# Dissolved metabolites in filtrate of Thalassiosira pseudonana co-cultured with Stenotrophomonas sp. SKA14 for 8 hours

An axenic culture of the marine diatom Thalassiosira pseudonana was grown for 7 days in L1+Si medium, which contains no organic carbon. The gammaproteobacterium Stenotrophomonas sp. SKA14 was then added, so that diatom exudates were its only substrate. Cell-free filtrate was taken 8 hours later. Polar metabolites were derivatized with benzoyl chloride and quantified against standards by targeted LC-MS/MS in negative ion mode.

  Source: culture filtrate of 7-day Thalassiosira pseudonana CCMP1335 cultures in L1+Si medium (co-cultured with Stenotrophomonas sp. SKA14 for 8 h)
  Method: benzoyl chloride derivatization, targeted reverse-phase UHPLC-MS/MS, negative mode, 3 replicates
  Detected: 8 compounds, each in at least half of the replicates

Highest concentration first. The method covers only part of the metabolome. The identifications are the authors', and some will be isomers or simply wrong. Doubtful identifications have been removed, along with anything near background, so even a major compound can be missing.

| rank | name |
| --- | --- |
| 1 | Aspartic acid |
| 2 | Proline |
| 3 | Asparagine |
| 4 | Isoleucine |
| 5 | Phenylalanine |
| 6 | Thymidine |
| 7 | Homoserine |
| 8 | Pantothenic acid |

Aspartate, proline, asparagine, isoleucine and phenylalanine outrank the nucleoside thymidine and the vitamin pantothenic acid. The panel is targeted, so only predefined compounds were sought, and the filtrate holds both diatom exudates and anything the bacterium released.